== Semipolar metabolites in Arabidopsis thaliana rosettes after 48 hours of high versus control light ==

Arabidopsis thaliana Columbia plants grown on soil were placed under high light (1330 µmol/m²/s) or control light (130 µmol/m²/s) and whole rosettes were harvested after 48 hours. This is well into the acclimation phase, when leaves have remodelled their photosynthetic apparatus and metabolism in response to sustained excess light. Semipolar metabolites were profiled by untargeted reverse-phase LC-MS/MS in negative ion mode.

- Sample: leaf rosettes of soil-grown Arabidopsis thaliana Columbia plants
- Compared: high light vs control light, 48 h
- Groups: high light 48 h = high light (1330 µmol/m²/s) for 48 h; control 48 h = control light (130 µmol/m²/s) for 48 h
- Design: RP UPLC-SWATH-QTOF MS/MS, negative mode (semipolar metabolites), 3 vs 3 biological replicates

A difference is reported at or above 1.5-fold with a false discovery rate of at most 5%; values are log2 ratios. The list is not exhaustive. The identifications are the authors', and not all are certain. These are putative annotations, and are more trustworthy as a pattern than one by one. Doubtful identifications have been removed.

Of 34 compounds compared, 20 were higher and 1 lower in “high light 48 h” than in “control 48 h”.

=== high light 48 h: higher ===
- Coumaroyl hexoside (tentative)  +3.9, q=2e-05
- Phenylalanine  +3.0, q=2e-05
- Glucobrassicin  +2.8, q=2e-05
- Kaempferol 3-O-glucoside-7-O-rhamnoside  +2.7, q=2e-05
- 1-O-Sinapoyl-beta-D-glucose  +2.5, q=2e-05
- PI 16:0_18:2  +2.4, q=0.0009
- 4-Hydroxycinnamic acid  +2.0, q=0.0002
- Jasmonic acid  +2.0, q=0.0009
- Kaempferol 3-rhamnoside 7-rhamnoside  +2.0, q=9e-05
- 8-Methylsulfinyloctyl glucosinolate  +1.9, q=0.0001
- LPC 16:0  +1.8, q=0.0002
- Isoquercitrin  +1.7, q=0.009
- LPE 16:0  +1.6, q=0.002
- Neoglucobrassicin  +1.6, q=0.03
- LPC 18:2  +1.6, q=0.0001
- LPC 18:3  +1.4, q=0.003
- PE 18:0_18:2  +1.2, q=0.004
- Sinapic acid  +1.0, q=0.003
- MGMG 18:3  +1.0, q=0.02
- DGMG 18:3  +0.7, q=0.02

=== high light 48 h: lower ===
- PG 16:0_18:1  -0.9, q=0.03

Phenylpropanoid metabolites dominate the increases: phenylalanine, hydroxycinnamic acids and their glucose esters, and flavonol glycosides. Indole glucosinolates (glucobrassicin, neoglucobrassicin) and the aliphatic 8-methylsulfinyloctyl glucosinolate also rise, as do several lysophospholipids, while one phosphatidylglycerol species falls. Identifications derive from untargeted spectral matching and some are tentative.